# CAR 14:0;OH

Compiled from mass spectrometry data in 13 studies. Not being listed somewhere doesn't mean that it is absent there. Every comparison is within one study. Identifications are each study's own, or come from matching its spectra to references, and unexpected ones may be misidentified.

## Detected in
* blood plasma (Homo sapiens) | 4 studies
* blood plasma (Mus musculus) | 2 studies
* dried blood spot (Homo sapiens) | 1 study
* colon (Macaca fascicularis) | 1 study
* liver (Mus musculus) | 1 study
* stomach (Mus musculus) | 1 study
* brown adipose tissue (Mus musculus) | 1 study
* liver (Rattus norvegicus) | 1 study
* blood serum (Rattus norvegicus) | 1 study